Metabolites in intestinal contents of wild-type C57BL/6-background mice, negative-ion LC-MS

Intestinal contents were collected from control mice on a C57BL/6 background. These mice carry a mock edit and serve as the comparison for a line engineered to overexpress TLR5 in the intestine. TLR5 is the host receptor for bacterial flagellin, so the study asks how it shapes the gut microbiota and its metabolites. Gut contents mix host secretions, dietary residues and products of the microbial community, and were profiled here by untargeted negative-ion reverse-phase LC-MS.

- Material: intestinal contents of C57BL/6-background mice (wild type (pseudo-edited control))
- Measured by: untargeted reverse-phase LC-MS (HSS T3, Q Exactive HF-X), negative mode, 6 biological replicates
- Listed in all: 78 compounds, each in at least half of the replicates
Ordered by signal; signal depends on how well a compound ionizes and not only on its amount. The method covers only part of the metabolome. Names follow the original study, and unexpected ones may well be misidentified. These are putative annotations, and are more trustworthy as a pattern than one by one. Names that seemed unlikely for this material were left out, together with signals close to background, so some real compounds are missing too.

- Deoxycholic acid
- Cholic acid
- Taurocholic acid
- Dodecanedioic acid
- LPC 16:0
- 3-(3-Hydroxyphenyl)propanoic acid
- LPE 16:0
- 9-HODE
- 12,13-DiHOME
- FA 22:6
- LPC 18:2
- 9,10,13-TriHOME
- Inosine
- Uridine
- LPC 18:0
- 5-Hydroxyindoleacetic acid
- Val-Ile
- LPE 18:0
- Glu-Val
- Deoxyinosine
- Hippuric acid
- Indoxyl sulfate
- Ile-Pro
- Deoxyguanosine
- Guanosine
- LPI 16:0
- Phenylalanine
- Deoxyuridine
- Equol sulfate
- N-Acetylneuraminic acid
- Soyasaponin A1
- Soyasaponin A2
- Suberic acid
- Ile-Ile
- N-Acetylvaline
- Leu-Ala
- Tryptophan
- Citric acid
- Enterodiol
- N2-Acetylornithine
- Riboflavin
- 3-Hydroxy-3-methylglutaric acid
- LPE 22:6
- Gly-Phe
- FA 22:5
- 2-Aminoadipic acid
- N-Acetylaspartic acid
- Ala-Ser
- Asn-Pro
- LPI 18:0
- Galacturonic acid
- Hexadecanedioic acid
- LPC 16:1
- Leu-Phe
- 12alpha-Hydroxy-3-oxo-5beta-cholanoic acid
- Xanthurenic acid
- LPI 18:1
- LPE 16:1
- Arg-Ile
- Asn-Val
- N-Acetyltryptophan
- Glu-Ala
- Ala-Pro
- Isocitric acid
- gamma-CEHC
- Indolelactic acid
- N-Acetylphenylalanine
- Glycitein
- Gly-Tyr
- Gln-Phe
- p-Cresol sulfate
- Ala-Phe
- 7-Methylguanine
- Biotin
- dTMP
- Ile-Phe
- dCMP
- dAMP

Bile acids lead the list, with the microbially formed secondary bile acid deoxycholic acid above cholic and taurocholic acids. Soy-derived compounds from the chow, including soyasaponins, glycitein, equol sulfate and the lignan metabolite enterodiol, reflect diet and its processing by gut bacteria. The infection status of these animals is not specified.